**Targeted amino acids, amines and polyamines in serum of wild-type male C57BL/6J mice**

Serum was collected from male wild-type C57BL/6J mice that were littermate controls in a study of the Fmr1 knockout model of fragile X syndrome and autism. These mice received a plain jelly without probiotic every two days for 84 days, starting at about one month of age. Amine-containing metabolites were derivatized with benzoyl chloride and quantified against reference standards. The panel covers amino acids, polyamines, neurotransmitters and their breakdown products.

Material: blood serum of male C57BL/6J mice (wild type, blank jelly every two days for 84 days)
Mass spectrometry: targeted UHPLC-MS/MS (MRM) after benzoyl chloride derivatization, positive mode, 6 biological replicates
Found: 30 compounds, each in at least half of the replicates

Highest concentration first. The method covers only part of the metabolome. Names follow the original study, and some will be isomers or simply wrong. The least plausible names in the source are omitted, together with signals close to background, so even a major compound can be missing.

1. Glycine
2. Glutamine
3. Valine
4. Leucine
5. Alanine
6. Phenylalanine
7. Serine	detected in 5 of 6
8. Methionine
9. Lysine
10. Threonine
11. Tyrosine
12. Arginine
13. Asparagine
14. Glutamic acid
15. Histidine
16. beta-Alanine
17. Aspartic acid
18. Ornithine
19. Histamine
20. 5-Hydroxyindoleacetic acid
21. Kynurenine
22. Putrescine
23. Spermidine
24. GABA
25. Homovanillic acid
26. Cysteine
27. 3,4-Dihydroxyphenylacetic acid
28. DOPA
29. Acetylcholine
30. Tyramine	detected in 3 of 6

Ordinary amino acids lead the list, with glycine, glutamine, valine, leucine and alanine at the top. Metabolites of the arginine-ornithine-polyamine pathway, which this study focuses on, fall well down the ranking: ornithine sits below arginine, and putrescine and spermidine come lower still. This is a targeted panel, so the ranking covers only the compounds that were chosen for measurement.